## TG 16:1_18:0_18:1

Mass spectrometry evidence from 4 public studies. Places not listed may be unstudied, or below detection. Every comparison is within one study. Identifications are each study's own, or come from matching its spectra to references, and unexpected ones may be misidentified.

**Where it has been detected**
• milk (Mus musculus)	1 study
• renal proximal tubule cells (Mus musculus)	1 study
• cultured cells (Mycobacterium smegmatis)	1 study
• cultured cells (Mycolicibacterium smegmatis)	1 study

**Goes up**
• maternal MASLD with impaired litters vs control dams [early milk (lactation days 1-3 composite) of mouse dams]: 1.5-fold (n=17)
• maternal MASLD with resilient litters vs control dams [early milk (lactation days 1-3 composite) of mouse dams]: 1.7-fold (n=18)